Title: Plasma amino acids, acylcarnitines and phospholipids in stage 1 gambiense trypanosomiasis (HILIC LC-MS, positive ion mode)

Plasma was collected with heparin from patients with early-stage (stage 1) sleeping sickness caused by Trypanosoma brucei gambiense. At this stage parasites are in the blood and lymphatics and the cerebrospinal fluid is still normal. Stored extracts were profiled by untargeted hydrophilic-interaction LC-MS in positive ion mode.

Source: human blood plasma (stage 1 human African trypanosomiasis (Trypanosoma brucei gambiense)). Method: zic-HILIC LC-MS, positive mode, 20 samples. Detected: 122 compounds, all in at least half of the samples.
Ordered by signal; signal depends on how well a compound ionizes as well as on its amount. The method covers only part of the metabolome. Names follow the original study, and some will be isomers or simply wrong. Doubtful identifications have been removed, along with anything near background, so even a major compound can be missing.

rank,name,seen in
1,Carnitine,20/20
2,Leucine,20/20
3,Choline,20/20
4,LPC 16:0,20/20
5,Uric acid,20/20
6,Phenylalanine,20/20
7,Proline,20/20
8,CAR 2:0,20/20
9,Valine,20/20
10,Glutamine,20/20
11,Tryptophan,20/20
12,Arginine,20/20
13,Pipecolic acid,20/20
14,LPC 18:0,20/20
15,Creatine,20/20
16,SM 18:1;O2/16:0,20/20
17,Tyrosine,20/20
18,Methionine,20/20
19,Deoxycarnitine,20/20
20,Glutamic acid,20/20
21,LPC 18:2,20/20
22,PC 16:0_22:6,20/20
23,LPC 18:1,20/20
24,Hypoxanthine,20/20
25,Alanine,20/20
26,Taurine,20/20
27,Histidine,20/20
28,Threonine,20/20
29,Lysine,20/20
30,PC 18:1_18:1,20/20
31,Ornithine,20/20
32,PC 16:0_22:5,20/20
33,CAR 3:0,20/20
34,PC 16:0_22:4,20/20
35,LPC 20:4,20/20
36,PC 18:0_22:6,20/20
37,CAR 4:0,20/20
38,Bilirubin,15/20
39,LPC 16:1,20/20
40,Kynurenine,20/20
41,Guanidoacetic acid,20/20
42,Xanthine,20/20
43,LPC 22:6,20/20
44,Serine,20/20
45,Methylimidazoleacetic acid,20/20
46,PC 14:0_18:1,20/20
47,LPE 16:0,20/20
48,LPC 17:0,20/20
49,2-Methylbutyrylcarnitine,20/20
50,Glycine,20/20
51,SM 18:1;O2/18:0,20/20
52,Caffeine,16/20
53,Phenylacetylglutamine,20/20
54,PC P-18:1/18:2,20/20
55,PC 16:0_16:0,20/20
56,LPE 18:0,20/20
57,LPC O-16:0,20/20
58,Glycochenodeoxycholic acid,20/20
59,PE 16:0_22:6,20/20
60,SM 18:1;O2/18:1,20/20
61,LPE 22:6,20/20
62,SM 18:1;O2/14:0,20/20
63,3-Methylhistidine,20/20
64,LPE 18:2,20/20
65,LPC P-16:0,20/20
66,1-Methylnicotinamide,20/20
67,LPC 14:0,20/20
68,PE 20:4/P-18:1,20/20
69,PC P-18:1_20:4,20/20
70,SM 18:2;O2/24:1,20/20
71,Pseudouridine,20/20
72,N1-Methyl-2-pyridone-5-carboxamide,20/20
73,PC 18:1_22:6,20/20
74,PE P-16:0/22:6,20/20
75,Hippuric acid,20/20
76,LPE 20:4,20/20
77,LPC O-18:1,20/20
78,Acetaminophen glucuronide,19/20
79,SM 33:1;O2,20/20
80,Citrulline,20/20
81,CAR 18:2,20/20
82,LPE 18:1,20/20
83,CAR 10:1,20/20
84,Asparagine,20/20
85,CAR 16:0,20/20
86,"N6,N6,N6-Trimethyllysine",20/20
87,Aspartic acid,20/20
88,Acetylglycine,20/20
89,CAR 18:1,20/20
90,SM 18:1;O2/22:1,20/20
91,Cystine,20/20
92,Glutarylcarnitine,20/20
93,Uridine,20/20
94,CAR 8:0,20/20
95,PE P-18:0/20:4,20/20
96,PC 16:0_P-18:1,20/20
97,Theophylline,18/20
98,CAR 10:0,20/20
99,LPC 22:5,20/20
100,gamma-Glu-Ala,20/20
101,gamma-Glu-Ile,20/20
102,Docosahexaenoic acid,20/20
103,SM 18:1;O2/20:0,20/20
104,PC 14:0_18:2,20/20
105,CAR 6:0,20/20
106,Cer 18:1;O2/16:0,20/20
107,Nicotinamide,20/20
108,N-Monomethylarginine,20/20
109,N-Acetylalanine,20/20
110,Allantoin,20/20
111,PC 14:0_16:0,20/20
112,N1-Acetylspermidine,20/20
113,LPC 20:1,20/20
114,N-Acetylarginine,20/20
115,1-Methyladenosine,20/20
116,PC 16:0/P-18:0,20/20
117,N6-Acetyllysine,20/20
118,7-Methylxanthine,16/20
119,5-Hydroxytryptophan,20/20
120,Pantothenic acid,20/20
121,"N2,N2-Dimethylguanosine",13/20
122,N4-Acetylcytidine,12/20

Carnitine, leucine, choline, lysophosphatidylcholine 16:0, uric acid and phenylalanine lead the list. Kynurenine, a tryptophan breakdown product induced by inflammation, is detected at a low level. Caffeine, theophylline and acetaminophen glucuronide reflect diet and medicine use.